Effect of a FATP1 inhibitor on fatty acids in medium from mouse cancer-associated adipocytes lacking Zeb1

Mouse 3T3-derived adipocytes with tetracycline-regulated Zeb1 were kept with Zeb1 switched off while co-cultured with EO771 mouse breast cancer cells. During the 6-day co-culture they were either treated with 100 µM of an inhibitor of fatty acid transport protein 1 (FATP1) or left untreated. After the cancer cells were removed, the adipocytes conditioned low-glucose medium with 2% fetal bovine serum for two days. Fatty acids in that medium were then measured as methyl esters by GC-MS. FATP1 moves long-chain fatty acids across the plasma membrane.

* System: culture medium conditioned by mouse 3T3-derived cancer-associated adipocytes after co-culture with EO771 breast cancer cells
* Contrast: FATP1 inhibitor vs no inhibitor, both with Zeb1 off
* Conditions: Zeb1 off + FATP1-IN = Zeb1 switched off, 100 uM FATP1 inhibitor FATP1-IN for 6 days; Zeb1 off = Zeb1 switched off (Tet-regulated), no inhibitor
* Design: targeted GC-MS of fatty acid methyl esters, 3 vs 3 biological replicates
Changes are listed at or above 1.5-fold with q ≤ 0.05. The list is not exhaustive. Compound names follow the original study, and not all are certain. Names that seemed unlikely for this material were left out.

Of 29 compounds compared, none was higher and 5 lower in “Zeb1 off + FATP1-IN” than in “Zeb1 off”.

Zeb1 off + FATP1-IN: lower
FA 24:1: 4.3x, 3/3 agree, q=0.0003; Arachidonic acid: 1.9x, 3/3 agree, q=0.0007; Heptadecanoic acid: 1.6x, 3/3 agree, q=0.003; Pentadecanoic acid: 1.6x, 3/3 agree, q=0.006; Docosahexaenoic acid: 1.5x, 3/3 agree, q=0.008.

Fatty acids that fall with the inhibitor include nervonic acid (FA 24:1, about fourfold), arachidonic and docosahexaenoic acids, and the odd-chain pentadecanoic and heptadecanoic acids. The medium contains serum, which also contributes fatty acids to what is measured.